**Aminobenzoic acid**

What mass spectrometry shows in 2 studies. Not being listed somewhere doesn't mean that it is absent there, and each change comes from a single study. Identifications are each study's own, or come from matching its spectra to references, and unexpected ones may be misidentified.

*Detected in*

- U2OS cells (Homo sapiens)  1 study

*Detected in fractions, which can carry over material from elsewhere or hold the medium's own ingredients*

- seawater, dissolved metabolites (Gorgonia ventalina)  1 study
- seawater, dissolved metabolites (Plexaura homomalla)  1 study
- seawater, dissolved metabolites (Porites astreoides)  1 study
- seawater, dissolved metabolites (Pseudodiploria strigosa)  1 study
- seawater, dissolved metabolites (Ramicrusta textilis)  1 study
- seawater, dissolved metabolites (Siderastrea siderea)  1 study
- seawater, dissolved metabolites (microbial community)  1 study